## Fecal metabolites of jaundiced human newborns under phototherapy (positive ion mode)

These stool samples come from term newborns with jaundice (hyperbilirubinemia) who were treated with standard blue-light phototherapy alone, serving as the control arm of a probiotic trial. Phototherapy turns bilirubin into water-soluble isomers that can be cleared without liver conjugation. Samples from before, during and after treatment are combined here, and metabolites were measured by untargeted liquid chromatography–mass spectrometry in positive ion mode.

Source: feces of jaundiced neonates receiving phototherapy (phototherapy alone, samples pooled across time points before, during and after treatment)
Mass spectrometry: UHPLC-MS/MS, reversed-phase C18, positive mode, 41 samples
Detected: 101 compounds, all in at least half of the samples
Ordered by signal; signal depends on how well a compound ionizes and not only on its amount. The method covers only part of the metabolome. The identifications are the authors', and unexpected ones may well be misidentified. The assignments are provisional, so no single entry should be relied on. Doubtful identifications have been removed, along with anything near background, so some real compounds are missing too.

Proline
Choline
Lysine
Creatine
Threonine
Carnitine
Valine
N-Acetylglucosamine
Pipecolic acid
Tyramine
Pyroglutamic acid
5-Aminopentanoic acid
MG 18:1
Cadaverine
Nicotinic acid
GABA
Uracil
Tyrosine
Glutaric acid
Methionine
Methionine sulfoxide
Ala-Pro
Pyridoxine
Serine
7-Methylguanine
Thymine
Bilirubin
Glutamine
Lactose
Arginine
Creatinine
MG 18:2
Citrulline
Taurocholic acid
N-Acetylglutamic acid
Ornithine
Oleoyl ethanolamide
Glucose
CAR 2:0
Hypoxanthine
Histidine
Gly-Val
N-Acetylputrescine
N6,N6,N6-Trimethyllysine
Gly-Pro
N-Acetylornithine
N6-Acetyllysine
Imidazolelactic acid
LPE 16:0
Hydroxyproline
Urocanic acid
N-Acetylneuraminic acid
Agmatine
Asparagine
CAR 16:0
Glu-Thr
Adenine
Orotic acid
Pro-Leu
N-Acetylglutamine
3-Ureidopropionic acid
Spermidine
Cytidine
Maltose
Adenosine
CAR 3:0
Val-Pro
Diaminopimelic acid
Nicotinamide
N-Acetylarginine
Biliverdin
1-Methyladenine
LPE 18:1
3-Hydroxyanthranilic acid
1-Methylnicotinamide
Xanthurenic acid
LPC 14:0
Deoxyadenosine
Guanine
Phosphocholine
LPC 20:4
AMP
Spermine
Guanosine
Imidazoleacetic acid
4-Guanidinobutanoic acid
LPE 18:2
LPE 16:1
Glycerol 3-phosphate
Glycocholic acid
1-Methylhistidine
Thiamine
Histamine
Tyr-Ala
Cytosine
LPE 18:0
Guanidoacetic acid
N8-Acetylspermidine
Sphinganine
Palmitoylethanolamide
Cholesterol

Free amino acids such as proline, lysine, threonine and valine lead the list, alongside choline, creatine and carnitine. Bilirubin and biliverdin are both detected, as is lactose from milk feeding, and bacterial amine products such as tyramine and cadaverine are present. Because time points are pooled, this list mixes stool taken before and after phototherapy began, and the 41 replicates are repeat samples from about 20 infants rather than 41 separate individuals.